## TG 20:1_32:0

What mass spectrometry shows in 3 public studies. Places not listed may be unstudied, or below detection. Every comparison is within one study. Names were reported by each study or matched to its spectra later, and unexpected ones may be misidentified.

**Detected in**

* N/TERT-1 cells (Homo sapiens) | 1 study
* EO771 cells (Mus musculus) | 1 study

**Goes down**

* mouse EO771 breast cancer cells | palmitoleic acid (5 µM, 2 days) vs DMSO | 2.1× (n=3)
* upper jaw bone around the first molar extraction site of 10-week-old mice | lymphatic endothelial cell ablation (Lyve1-DTA) vs Lyve1-tdTomato control, both after tooth extraction | 1.5× (n=6)